Title: Polar metabolites in Skeletonema marinoi cells at normal seawater salinity (HILIC LC-MS)

Cultures of the chain-forming centric diatom Skeletonema marinoi were grown in artificial seawater at 35 PSU and harvested 24 h after addition of unmodified medium, as the control for a hypersalinity experiment. Filtered cells were extracted with cold organic solvent, and polar metabolites were measured by hydrophilic interaction liquid chromatography-mass spectrometry, with extract volumes scaled to cell numbers.

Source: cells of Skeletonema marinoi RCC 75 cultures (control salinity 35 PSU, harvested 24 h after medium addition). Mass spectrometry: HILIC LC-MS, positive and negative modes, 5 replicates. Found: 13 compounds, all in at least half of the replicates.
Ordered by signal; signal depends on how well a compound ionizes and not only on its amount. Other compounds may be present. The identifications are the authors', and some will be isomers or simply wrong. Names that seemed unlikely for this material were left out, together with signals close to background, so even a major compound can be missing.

1. Dimethylsulfoniopropionate
2. Proline
3. Cysteinolic acid
4. CAR 2:0
5. CAR 3:0
6. Glutamine
7. Leucine
8. ADMA
9. Tyrosine
10. Phenylalanine
11. CAR 4:0
12. CAR 5:0
13. Threonine

Dimethylsulfoniopropionate (DMSP) accounts for most of the signal, well ahead of proline. The sulfonate cysteinolic acid and acetylcarnitine (CAR 2:0) follow, alongside a series of short-chain acylcarnitines from C2 to C5.